Title: Selected metabolites in human blood plasma from patients with liver cancer or cirrhosis, by GC-time-of-flight MS

Plasma from adults with hepatocellular carcinoma or with liver cirrhosis, recruited at a hospital in Egypt, was extracted and derivatized by methoximation and trimethylsilylation. The samples were then analysed by gas chromatography coupled to a time-of-flight mass spectrometer. Cirrhosis, mostly caused by chronic hepatitis C in this setting, is the usual background from which the cancer develops, so the comparison aims to find markers of malignant conversion.

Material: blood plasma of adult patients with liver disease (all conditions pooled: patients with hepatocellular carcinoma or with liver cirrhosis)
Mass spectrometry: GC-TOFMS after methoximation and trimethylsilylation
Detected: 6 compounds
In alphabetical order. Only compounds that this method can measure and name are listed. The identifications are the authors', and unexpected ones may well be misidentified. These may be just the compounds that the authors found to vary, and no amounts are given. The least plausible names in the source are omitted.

alpha-Tocopherol
Cholesterol
Citric acid
Glutamic acid
Isoleucine
Valine

This is a short, selected list rather than a full plasma profile. It includes the branched-chain amino acids valine and isoleucine, glutamic acid, citric acid and the lipid-soluble compounds cholesterol and alpha-tocopherol (vitamin E), all standard constituents of human plasma.